**Galloylhexose**

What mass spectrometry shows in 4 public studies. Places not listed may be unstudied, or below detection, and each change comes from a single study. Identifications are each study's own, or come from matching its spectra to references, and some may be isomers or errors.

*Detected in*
  tea infusion (Camellia sinensis); 1 study
  fruit (Fragaria x ananassa); 1 study
  fruit (Fragaria × ananassa); 1 study
  leaf (Osmanthus fragrans); 1 study